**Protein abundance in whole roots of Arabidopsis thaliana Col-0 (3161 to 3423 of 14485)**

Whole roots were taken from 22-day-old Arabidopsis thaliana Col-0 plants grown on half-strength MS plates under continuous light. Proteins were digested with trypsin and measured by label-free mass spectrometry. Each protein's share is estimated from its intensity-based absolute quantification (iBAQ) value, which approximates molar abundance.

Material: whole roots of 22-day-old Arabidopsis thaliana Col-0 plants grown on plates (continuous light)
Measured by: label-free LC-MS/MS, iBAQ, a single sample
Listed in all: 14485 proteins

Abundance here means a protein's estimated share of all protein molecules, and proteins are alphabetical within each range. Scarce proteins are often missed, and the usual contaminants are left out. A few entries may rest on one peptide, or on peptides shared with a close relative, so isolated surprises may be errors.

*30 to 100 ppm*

| gene | protein name |
| --- | --- |
| AAE5 | Probable acyl-activating enzyme 5, peroxisomal |
| ABCG35 | ABC transporter G family member 35 |
| ABH1 | Nuclear cap-binding protein subunit 1 |
| ACR11 | ACT domain-containing protein ACR11 |
| AGT1 | Serine--glyoxylate aminotransferase |
| AHB1 | Anaerobic nitrite reductase AHB1 |
| AHL1 | AT-hook motif nuclear-localized protein 1 |
| AHL22 | AT-hook motif nuclear-localized protein 22 |
| ARGAH1 | Arginase 1, mitochondrial |
| ARL8B | ADP-ribosylation factor-like protein 8b |
| ASA2 | Anthranilate synthase alpha subunit 2, chloroplastic |
| ASB1 | Anthranilate synthase beta subunit 1, chloroplastic |
| ASN3 | Asparagine synthetase [glutamine-hydrolyzing] 3 |
| At1g02080 | Uncharacterized protein At1g02080 |
| At1g03350 | BSD domain-containing protein |
| At1g05270 | (thale cress) hypothetical protein |
| At1g07990 | Uncharacterized protein At1g07990 |
| At1g09150 | (thale cress) hypothetical protein |
| At1g09490 | NAD-dependent epimerase/dehydratase domain-containing protein |
| At1g21670 | (thale cress) hypothetical protein |
| At1g23750 | F5O8.30 protein |
| AT1G25260 |  |
| At1g30720 | Berberine bridge enzyme-like 10 |
| At1g30820 | CTP synthase |
| At1g33170 | Probable methyltransferase PMT18 |
| At1g33680 | KH domain-containing protein |
| At1g48930 | Endoglucanase 5 |
| At1g51730 | Ubiquitin-conjugating enzyme family protein |
| AT1G51850 |  |
| At1g59710 | Actin cross-linking protein (DUF569) |
| At1g63010 | SPX domain-containing membrane protein At1g63010 |
| At1g65010 | Putative WEB family protein At1g65010, chloroplastic |
| At1g65220 | W2 domain-containing protein |
| At1g67750 | Probable pectate lyase 5 |
| At1g69340 | (thale cress) hypothetical protein |
| At1g74460 | GDSL esterase/lipase At1g74460 |
| At2g20060 | Large ribosomal subunit protein uL4m |
| At2g23930 | Probable small nuclear ribonucleoprotein G |
| At2g27000 | CYP705A8 |
| AT2G30000 |  |
| At2g32600 | At2g32600/T26B15.16 |
| At2g36835 | (thale cress) hypothetical protein |
| At2g37660 | Uncharacterized protein At2g37660, chloroplastic |
| At2g38090 | Duplicated homeodomain-like superfamily protein |
| AT2G40316 |  |
| AT2G45730 |  |
| At3g07460 | Transmembrane protein |
| At3g15680 | At3g15680 |
| At3g15710 | signal peptidase I |
| At3g16190 | Probable inactive nicotinamidase At3g16190 |
| At3g18240 | Small ribosomal subunit protein mS35 mitochondrial conserved domain-containing protein |
| At3g19508 | LYR motif-containing protein At3g19508 |
| At3g22860 | Eukaryotic translation initiation factor 3 subunit C |
| At3g26760 | Alcohol dehydrogenase-like protein |
| At3g45770 | Enoyl-[acyl-carrier-protein] reductase, mitochondrial |
| At3g47560 | Alpha/beta-Hydrolases superfamily protein |
| At3g48410 | Alpha/beta-Hydrolases superfamily protein |
| At3g50300 | HXXXD-type acyl-transferase family protein |
| At3g51470 | Probable protein phosphatase 2C 47 |
| At3g54760 | Dentin sialophosphoprotein-like protein |
| AT3G57000 |  |
| At3g62560 | small monomeric GTPase |
| At3g62810 | (thale cress) hypothetical protein |
| At4g08350 | Putative transcription elongation factor SPT5 homolog 1 |
| At4g13200 | Uncharacterized protein At4g13200, chloroplastic |
| At4g21105 | Cytochrome-c oxidase/ electron carrier |
| At4g21570 | Organic solute transporter ostalpha protein (DUF300) |
| At4g23500 | Pectin lyase-like superfamily protein |
| At4g23730 | glucose-6-phosphate 1-epimerase |
| At4g25730 | Putative rRNA methyltransferase |
| At4g26620 | Sucrase-like protein |
| At4g29490 | Xaa-Pro dipeptidase |
| At4g30310 | FGGY carbohydrate kinase domain-containing protein |
| At4g32260 | ATPase b'-subunit |
| At4g33400 | Dem-like protein |
| At4g34412 | At4g34412 |
| At4g34920 | Phosphatidylinositol-specific phospholipase C X domain-containing protein |
| At4g37550 | Acetamidase/Formamidase family protein |
| At4g38890 | tRNA-dihydrouridine(47) synthase [NAD(P)(+)]-like |
| At5g01210 | AT5g01210/F7J8_190 |
| At5g03660 | Uncharacterized protein |
| AT5G06260 |  |
| At5g07910 | Leucine-rich repeat (LRR) family protein |
| At5g10460 | At5g10460 |
| At5g11000 | DUF868 family protein |
| At5g13200 | GEM-like protein 5 |
| At5g14150 | DUF642 domain-containing protein |
| At5g14170 | SWI/SNF complex component SNF12 homolog |
| At5g14240 | Uncharacterized protein At5g14240 |
| At5g14650 | Pectin lyase-like superfamily protein |
| At5g15610 | Uncharacterized protein At5g15610 |
| AT5G17900 |  |
| AT5G19290 |  |
| At5g23840 | MD-2-related lipid-recognition domain-containing protein |
| At5g23920 | DUF7733 domain-containing protein |
| At5g24260 | At5g24260 |
| At5g24460 | Uncharacterized protein |
| At5g27760 | (thale cress) hypothetical protein |
| At5g38890 | At5g38890 |
| At5g39110 | Germin-like protein subfamily 1 member 14 |
| AT5G42090 |  |
| AT5G46020 |  |
| At5g58640 | (thale cress) hypothetical protein |
| At5g66290 | BLOC-1-related complex subunit 5 |
| ATG8A | Autophagy-related protein 8a |
| ATJ15 | Chaperone protein dnaJ 15 |
| ATPC1 | ATP synthase gamma chain 1, chloroplastic |
| ATTI4 | Defensin-like protein 196 |
| BRO1 | Vacuolar-sorting protein BRO1 |
| BSK3 | Serine/threonine-protein kinase BSK3 |
| BSL2 | Serine/threonine-protein phosphatase BSL2 |
| BT1 | Adenine nucleotide transporter BT1, chloroplastic/mitochondrial |
| BXL2 | Probable beta-D-xylosidase 2 |
| CALS9 | Callose synthase 9 |
| CHLP | Geranylgeranyl diphosphate reductase, chloroplastic |
| CKL2 | Casein kinase 1-like protein 2 |
| CLPR4 | ATP-dependent Clp protease proteolytic subunit-related protein 4, chloroplastic |
| COB | Protein COBRA |
| COG5 | Conserved oligomeric Golgi complex subunit 5 |
| COQ3 | Ubiquinone biosynthesis O-methyltransferase, mitochondrial |
| COQ5 | 2-methoxy-6-polyprenyl-1,4-benzoquinol methylase, mitochondrial |
| CP33 | RNA-binding protein CP33, chloroplastic |
| CPK1 | Calcium-dependent protein kinase 1 |
| CSN4 | COP9 signalosome complex subunit 4 |
| CSY1 | Citrate synthase 1, peroxisomal |
| CYP75B1 | Flavonoid 3'-monooxygenase |
| CYP82C4 | Xanthotoxin 5-hydroxylase CYP82C4 |
| DEK2 | DEK domain-containing chromatin-associated protein 2 |
| DER2.1 | Derlin-2.1 |
| DGAT2 | Diacylglycerol O-acyltransferase 2 |
| DIR24 | Dirigent protein 24 |
| DIT1 | Dicarboxylate transporter 1, chloroplastic |
| DRP2A | Dynamin-2A |
| EBP2 | Probable rRNA-processing protein EBP2 homolog |
| EDS1 | Protein EDS1 |
| EIF(ISO)4G2 | Eukaryotic translation initiation factor isoform 4G-2 |
| ERABP1 | Auxin-binding protein 1 |
| ERD3 | Probable methyltransferase PMT21 |
| EXO | Protein EXORDIUM |
| FCLY | Farnesylcysteine lyase |
| FER | Receptor-like protein kinase FERONIA |
| FTSZ2-1 | Cell division protein FtsZ homolog 2-1, chloroplastic |
| GDH3 | Glycine cleavage system H protein 3, mitochondrial |
| GFA2 | Chaperone protein dnaJ GFA2, mitochondrial |
| GGH3 | Probable gamma-glutamyl hydrolase 3 |
| GMD1 | GDP-mannose 4,6 dehydratase 1 |
| GNTI | Alpha-1,3-mannosyl-glycoprotein 2-beta-N-acetylglucosaminyltransferase |
| GSTL1 | Glutathione S-transferase L1 |
| GYRBM | DNA gyrase subunit B, mitochondrial |
| HERK1 | Receptor-like protein kinase HERK 1 |
| HIR2 | Hypersensitive-induced response protein 2 |
| HRD3A | ERAD-associated E3 ubiquitin-protein ligase component HRD3A |
| HSP90-4 | Heat shock protein 90-4 |
| IPK | Isopentenyl phosphate kinase |
| IPK2a | Inositol polyphosphate multikinase alpha |
| IPMS1 | 2-isopropylmalate synthase 1, chloroplastic |
| IPUT1 | Inositol phosphorylceramide glucuronosyltransferase 1 |
| IQD28 | Protein IQ-DOMAIN 28 |
| ISPG | 4-hydroxy-3-methylbut-2-en-1-yl diphosphate synthase (ferredoxin), chloroplastic |
| JAR1 | Jasmonoyl--L-amino acid synthetase JAR1 |
| KDSA2 | 2-dehydro-3-deoxyphosphooctonate aldolase 2 |
| KIN13B | Kinesin-like protein KIN-13B |
| LARP6B | La-related protein 6B |
| LDOX | Leucoanthocyanidin dioxygenase |
| MAEA | Protein MAEA homolog |
| MKK1 | Mitogen-activated protein kinase kinase 1 |
| NAPRT1 | Nicotinate phosphoribosyltransferase 1 |
| NRPB1 | DNA-directed RNA polymerase II subunit RPB1 |
| NUA | Nuclear-pore anchor |
| NUDT16 | Nudix hydrolase 16, mitochondrial |
| NUP155 | Nuclear pore complex protein NUP155 |
| OEP7 | Outer envelope membrane protein 7 |
| P4H1 | Prolyl 4-hydroxylase 1 |
| P4H10 | Probable prolyl 4-hydroxylase 10 |
| P58IPK | DnaJ protein P58IPK homolog |
| PA200 | Proteasome activator subunit 4 |
| PAE12 | Pectin acetylesterase 12 |
| PAE5 | Pectin acetylesterase 5 |
| PAP2 | Probable plastid-lipid-associated protein 2, chloroplastic |
| PBB2 | Proteasome subunit beta type-7-B |
| PBE2 | Proteasome subunit beta type-5-B |
| PDS5C | Sister chromatid cohesion protein PDS5 homolog C |
| PER17 | Peroxidase 17 |
| PER63 | Peroxidase 63 |
| PER9 | Peroxidase 9 |
| PEX14 | Peroxisomal membrane protein PEX14 |
| PFD1 | Prefoldin subunit 1 |
| PFK6 | ATP-dependent 6-phosphofructokinase 6 |
| PFP-BETA2 | Pyrophosphate--fructose 6-phosphate 1-phosphotransferase subunit beta 2 |
| PGMP | Phosphoglucomutase, chloroplastic |
| PHYB | Phytochrome B |
| PK | Pyridoxal kinase |
| PME7 | Probable pectinesterase/pectinesterase inhibitor 7 |
| PRMT12 | Probable protein arginine N-methyltransferase 1.2 |
| PRP31 | U4/U6 small nuclear ribonucleoprotein Prp31 homolog |
| PSAN | Photosystem I reaction center subunit N, chloroplastic |
| PUB1 | Probable ubiquitin conjugation factor E4 |
| PUX10 | Plant UBX domain-containing protein 10 |
| QS | Quinolinate synthase, chloroplastic |
| RABA1D | Ras-related protein RABA1d |
| RABA2D | Ras-related protein RABA2d |
| RH20 | DEAD-box ATP-dependent RNA helicase 20 |
| RH3 | DEAD-box ATP-dependent RNA helicase 3, chloroplastic |
| RH51 | DEAD-box ATP-dependent RNA helicase 51 |
| RICE2 | Protein RISC-INTERACTING CLEARING 3'-5' EXORIBONUCLEASE 2 |
| RPL13AD | Large ribosomal subunit protein uL13w |
| rpl16 | Large ribosomal subunit protein uL16c |
| RPN9A | 26S proteasome non-ATPase regulatory subunit 13 homolog A |
| RPS16-2 | Small ribosomal subunit protein bS16m/bS16c |
| RPS16B | Small ribosomal subunit protein uS9y |
| RPS7 | Small ribosomal subunit protein uS7m |
| S-ACP-DES5 | Stearoyl-[acyl-carrier-protein] 9-desaturase 5, chloroplastic |
| SAC6 | Phosphoinositide phosphatase SAC6 |
| SBT2.6 | Subtilisin-like protease SBT2.6 |
| SBT4.14 | Subtilisin-like protease SBT4.14 |
| SDH2-2 | Succinate dehydrogenase [ubiquinone] iron-sulfur subunit 2, mitochondrial |
| SEC23D | Protein transport protein SEC23 D |
| SEC24C | Protein transport protein SEC24 C |
| SEC5A | Exocyst complex component SEC5A |
| SFR2 | Galactolipid galactosyltransferase SFR2, chloroplastic |
| SH3P3 | SH3 domain-containing protein 3 |
| sks12 |  |
| SMD3A | Small nuclear ribonucleoprotein SmD3a |
| SMU1 | Suppressor of mec-8 and unc-52 protein homolog 1 |
| SPT16 | FACT complex subunit SPT16 |
| SR45 | Serine/arginine-rich splicing factor SR45 |
| SRG1 | Protein SRG1 |
| SUMO2 | Small ubiquitin-related modifier 2 |
| SYNC3 | Asparagine--tRNA ligase, cytoplasmic 3 |
| TAAC | Thylakoid ADP,ATP carrier protein, chloroplastic |
| TBL37 | Protein trichome birefringence-like 37 |
| TBL39 | Protein trichome birefringence-like 39 |
| TFCA | Tubulin-folding cofactor A |
| TIM13 | Mitochondrial import inner membrane translocase subunit TIM13 |
| TIP41L | TIP41-like protein |
| TOL2 | TOM1-like protein 2 |
| TOM2AH1 | Tetraspanin-20 |
| TOM5 | Mitochondrial import receptor subunit TOM5 homolog |
| TRI | Tropinone reductase homolog At2g29330 |
| TRM9 | tRNA (carboxymethyluridine(34)-5-O)-methyltransferase |
| TRPA1 | Tryptophan synthase alpha chain |
| TRS130 | Trafficking protein particle complex II-specific subunit 130 homolog |
| TTL | Uric acid degradation bifunctional protein TTL |
| UBP1A | Oligouridylate-binding protein 1A |
| UGT71C1 | Flavonol 3-O-glucosyltransferase UGT71C1 |
| VAMP727 | Vesicle-associated membrane protein 727 |
| VIP1 | Transcription factor VIP1 |
| VPS53 | Vacuolar protein sorting-associated protein 53 A |
| WHY3 | Single-stranded DNA-binding protein WHY3, chloroplastic |
| XI-K | Myosin-17 |
| XTH17 | Probable xyloglucan endotransglucosylase/hydrolase protein 17 |
| XTH9 | Xyloglucan endotransglucosylase/hydrolase protein 9 |
| YAO | U3 snoRNP-associated protein-like YAO |

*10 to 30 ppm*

| gene or accession | name |
| --- | --- |
| AAE13 | Malonate--CoA ligase |
| At2g45990 | Ribosomal RNA small subunit methyltransferase G |
| AT3G54200 |  |
| FTIP4 | FT-interacting protein 4 |
| GT7 | Putative glycosyltransferase 7 |
| PRA1D | PRA1 family protein D |
| PVA41 | Vesicle-associated protein 4-1 |
| RPL27 | Large ribosomal subunit protein bL27c |
| TPS25 | Terpenoid synthase 25 |
| TRM112B | Multifunctional methyltransferase subunit TRM112 homolog B |